## High-fat versus standard diet in liver of NQO1-transgenic male mice

These mice overexpress rat NQO1, an Nrf2-regulated enzyme that reduces quinones using NADH or NADPH, from a CMV promoter on a C57BL/6J background. Adult males were fed a standard or a high-fat diet, and livers were profiled by untargeted LC-MS after a 24-hour fast and 3 hours of refeeding.

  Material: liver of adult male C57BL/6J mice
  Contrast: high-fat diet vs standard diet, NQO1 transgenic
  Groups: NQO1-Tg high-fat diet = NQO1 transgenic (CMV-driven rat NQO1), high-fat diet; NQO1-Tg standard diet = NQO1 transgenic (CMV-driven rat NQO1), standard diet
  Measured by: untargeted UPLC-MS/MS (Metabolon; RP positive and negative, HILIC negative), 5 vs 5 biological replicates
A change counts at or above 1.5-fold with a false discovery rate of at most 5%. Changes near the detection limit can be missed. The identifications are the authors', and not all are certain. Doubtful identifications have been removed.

Of 683 compounds tested, 55 were higher and 62 lower in “NQO1-Tg high-fat diet” than in “NQO1-Tg standard diet”.

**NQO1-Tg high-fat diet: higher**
  Lauric acid  18x, 5/5 agree
  DG 30:1  15x, 5/5 agree
  3-Hydroxydodecanoic acid  12x, 5/5 agree
  PC 14:0_16:0  6.3x, 5/5 agree
  CAR 10:0;OH  5.2x, 5/5 agree
  PC 14:0_20:4  5.1x, 5/5 agree
  Prostaglandin F2alpha  4.9x, 5/5 agree
  Cer 18:1;O2/14:0  4.9x, 5/5 agree
  Dodecanedioic acid  4.6x, 5/5 agree
  SM 36:0;O2  3.2x, 5/5 agree
  Myristic acid  3.2x, 5/5 agree
  SM 18:1;O2/14:0 or SM 16:1;O2/16:0  3.1x, 5/5 agree
  Propionylglycine  3.1x, 5/5 agree
  Riboflavin  3x, 5/5 agree
  Capric acid  2.9x, 5/5 agree
  Gluconic acid  2.7x, 5/5 agree
  Betaine aldehyde  2.7x, 5/5 agree
  MG 14:0  2.5x, 5/5 agree
  Glucuronic acid 1-phosphate  2.5x, 5/5 agree
  Mannitol or Sorbitol  2.5x, 5/5 agree
  SPB 16:1;O2  2.4x, 5/5 agree
  DG 14:0_18:1 or DG 16:0_16:1  2.3x, 5/5 agree
  3-Hydroxyhexadecanoic acid  2.3x, 5/5 agree
  5-HETE  2.3x, 5/5 agree
  12-HHTrE  2.2x, 5/5 agree
  Ribulonic acid or Xylulonic acid or Lyxonic acid  2.2x, 5/5 agree
  FA 12:1  2.1x, 5/5 agree
  Arabonic acid or Xylonic acid  2x, 5/5 agree
  Pyruvic acid  2x, 5/5 agree
  Picolinic acid  2x, 5/5 agree
  PC 16:0_16:1  2x, 5/5 agree
  Nicotinamide N-oxide  1.9x, 5/5 agree
  2'-O-Methyluridine  1.9x, 5/5 agree
  N-Acetylvaline  1.9x, 5/5 agree
  3-Hydroxy-3-methylglutaric acid  1.9x, 5/5 agree
  Acetylglycine  1.9x, 5/5 agree
  Valerylglycine  1.8x, 5/5 agree
  3-Hydroxysuberic acid  1.8x, 5/5 agree
  Erythritol  1.8x, 5/5 agree
  Arabitol or Xylitol  1.7x, 5/5 agree
  12-HETE  1.7x, 5/5 agree
  CAR 3:0;DC  1.7x, 5/5 agree
  PC 18:0_18:1  1.7x, 5/5 agree
  Methionine sulfoxide  1.7x, 5/5 agree
  Cer 18:2;O2/22:0  1.7x, 5/5 agree
  SM 39:2;O2  1.7x, 5/5 agree
  N-Acetylglucosamine or N-Acetylgalactosamine  1.7x, 4/4 agree
  3-Hydroxyoctanoic acid  1.6x, 5/5 agree
  15-HETE  1.6x, 5/5 agree
  N6,N6-Dimethyllysine  1.6x, 5/5 agree
  Glycerophosphoinositol  1.5x, 5/5 agree
  Uracil  1.5x, 5/5 agree
  LPC 18:0  1.5x, 5/5 agree

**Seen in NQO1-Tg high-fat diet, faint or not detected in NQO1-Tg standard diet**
  DG 14:0_16:0  5/5 replicates
  4-Ethylphenyl sulfate  4/5 replicates

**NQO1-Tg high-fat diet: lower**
  Trimethylamine N-oxide  13x, 5/5 agree
  Taurohyodeoxycholic acid  11x, 3/3 agree
  Dihydroorotic acid  8.7x, 5/5 agree
  DG 18:3_18:3  7x, 5/5 agree
  Sucrose  6.4x, 5/5 agree
  DG 18:2_18:2  5.3x, 5/5 agree
  Carbamoylaspartic acid  5.2x, 4/4 agree
  DG 18:2_18:3  4.7x, 5/5 agree
  gamma-Glu-Cys  4.2x, 5/5 agree
  1-Methylnicotinamide  4x, 5/5 agree
  Tauroursodeoxycholic acid  3.9x, 5/5 agree
  S-Adenosylmethionine  3.8x, 5/5 agree
  Tauromuricholic acid  3.7x, 5/5 agree
  DG 16:1_20:4  3.5x, 5/5 agree
  Campesterol  3x, 5/5 agree
  FA 16:2  3x, 5/5 agree
  Stearidonic acid  3x, 5/5 agree
  Dephospho-CoA  2.7x, 5/5 agree
  FA 18:3  2.6x, 5/5 agree
  Homocitrulline  2.4x, 5/5 agree
  Glycerol 3-phosphate  2.4x, 5/5 agree
  5'-Methylthioadenosine  2.3x, 5/5 agree
  PG 16:0_18:2  2.3x, 5/5 agree
  Orotic acid  2.3x, 5/5 agree
  1-Ribosylimidazoleacetic acid  2.2x, 5/5 agree
  PC 18:2_18:3  2.2x, 4/4 agree
  Coenzyme A  2.2x, 5/5 agree
  Murideoxycholic acid  2.2x, 5/5 agree
  PE 18:2_18:2  2.2x, 3/3 agree
  PC 18:2_18:2  2.1x, 5/5 agree
  Linoleic acid  2.1x, 5/5 agree
  CAR 24:1  2.1x, 5/5 agree
  Pi-Methylimidazoleacetic acid  2.1x, 5/5 agree
  gamma-Tocopherol or beta-Tocopherol  2.1x, 5/5 agree
  ADP-ribose  2x, 5/5 agree
  Ascorbic acid  2x, 5/5 agree
  DG 18:1_18:2  2x, 5/5 agree
  Cys-Gly  1.9x, 5/5 agree
  PC 16:1_18:3  1.9x, 5/5 agree
  PC 16:1_18:2  1.9x, 5/5 agree
  Imidazolelactic acid  1.9x, 5/5 agree
  DG 16:1_18:2  1.9x, 5/5 agree
  Imidazoleacetic acid  1.9x, 5/5 agree
  PE 18:1_18:2  1.9x, 5/5 agree
  PE P-18:0/18:2  1.9x, 5/5 agree
  1,5-Anhydroglucitol  1.8x, 5/5 agree
  N-Acetyl-1-methylhistidine  1.8x, 5/5 agree
  PE P-16:0/18:1  1.8x, 5/5 agree
  Phenol sulfate  1.8x, 5/5 agree
  Hydroxyproline  1.8x, 5/5 agree
  FA 14:2  1.7x, 5/5 agree
  PC P-16:0/18:1  1.7x, 5/5 agree
  gamma-Glu-Gly  1.7x, 5/5 agree
  DG 34:3  1.7x, 5/5 agree
  Threonic acid  1.7x, 5/5 agree
  SM 42:3;O2  1.6x, 5/5 agree
  N-Acetylhistidine  1.6x, 5/5 agree
  N1-Acetylspermidine or N8-Acetylspermidine  1.6x, 5/5 agree
  1-Methyl-4-imidazoleacetic acid  1.6x, 5/5 agree
  PC 18:1_18:2  1.5x, 5/5 agree
  beta-Muricholic acid  1.5x, 5/5 agree
  Sedoheptulose 7-phosphate  1.5x, 5/5 agree

Laurate- and myristate-containing lipids rise strongly, as do several eicosanoids, including prostaglandin F2alpha. Trimethylamine N-oxide and several taurine-conjugated bile acids fall, and so do the de novo pyrimidine intermediates carbamoylaspartic, dihydroorotic and orotic acid.